Title: Bile acids in cecal contents of chow-fed male ICR mice

Cecal contents were taken from male ICR mice kept on ordinary chow and given distilled water by gavage for six weeks. They served as the normal-diet controls in a study of a Chinese herbal tablet in diet-induced hyperlipidemia. Bile acids were quantified by targeted LC-MS/MS. In the cecum, gut bacteria deconjugate and transform the primary bile acids secreted by the liver.

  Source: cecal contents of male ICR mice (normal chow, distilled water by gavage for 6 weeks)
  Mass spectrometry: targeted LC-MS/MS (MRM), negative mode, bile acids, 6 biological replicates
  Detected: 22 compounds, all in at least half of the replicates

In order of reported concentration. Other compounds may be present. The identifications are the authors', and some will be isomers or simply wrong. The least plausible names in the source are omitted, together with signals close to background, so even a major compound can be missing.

  beta-Muricholic acid
  Hyodeoxycholic acid
  Lithocholic acid
  Cholic acid
  12-Ketolithocholic acid
  alpha-Muricholic acid
  Allolithocholic acid
  Taurocholic acid
  Tauro-beta-muricholic acid
  Taurodeoxycholic acid
  Isolithocholic acid
  Ursocholic acid
  Glycodeoxycholic acid
  Ursodeoxycholic acid
  Chenodeoxycholic acid
  Taurohyodeoxycholic acid or Tauroursodeoxycholic acid
  7-Ketolithocholic acid
  Norcholic acid
  Tauro-alpha-muricholic acid
  Taurochenodeoxycholic acid
  6,7-Diketolithocholic acid
  Glycocholic acid: detected in 4 of 6

Beta-muricholic acid and hyodeoxycholic acid lead the profile. Muricholic acids are primary bile acids characteristic of mice, and hyodeoxycholic acid arises from them through bacterial metabolism.